## Intracellular metabolites of the marine green alga Micromonas pusilla CCMP1545 in culture

Micromonas pusilla is a tiny prasinophyte green alga that is widespread in the ocean. Cultures were grown in L1-Si seawater medium containing either ample or very low phosphate and sampled at setup, during exponential growth and in stationary phase. Cells were collected on filters and extracted with cold solvent, and a targeted panel of amino acids, nucleotides, cofactors, vitamins and organic acids was measured against authentic standards. The panel was designed to follow how the alga's central metabolism responds to phosphate deficiency.

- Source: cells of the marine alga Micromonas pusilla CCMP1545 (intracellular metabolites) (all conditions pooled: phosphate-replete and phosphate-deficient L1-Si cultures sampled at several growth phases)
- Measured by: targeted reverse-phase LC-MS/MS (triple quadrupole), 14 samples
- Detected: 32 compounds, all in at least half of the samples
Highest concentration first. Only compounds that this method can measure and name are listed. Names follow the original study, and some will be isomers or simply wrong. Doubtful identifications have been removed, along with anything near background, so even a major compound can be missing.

Rank,Molecule
1,Glutamic acid
2,Guanosine
3,Malic acid
4,Succinic acid
5,Betaine
6,Phenylalanine
7,Glutathione disulfide
8,Proline
9,AMP
10,S-Adenosylmethionine
11,NAD+
12,Leucine
13,Tryptophan
14,Adenosine
15,Xanthine
16,"2,3-Dihydroxypropane-1-sulfonic acid"
17,N-Acetylglutamic acid
18,Spermidine
19,NADP+
20,Pantothenic acid
21,Thiamine monophosphate
22,Glycerol 3-phosphate
23,Arginine
24,Aspartic acid
25,Xanthosine
26,Inosine
27,Thiamine
28,Methionine
29,4-Hydroxybenzoic acid
30,Tryptamine
31,Folic acid
32,Guanine

Glutamic acid stands well above every other measured compound, followed by guanosine and the TCA-cycle acids malate and succinate. The compatible solute betaine and 2,3-dihydroxypropane-1-sulfonate, a sulfonate made by many marine phytoplankton, are also measured here. They pool phosphate-replete and phosphate-deficient cultures across growth phases, and only the compounds in the targeted panel could be detected.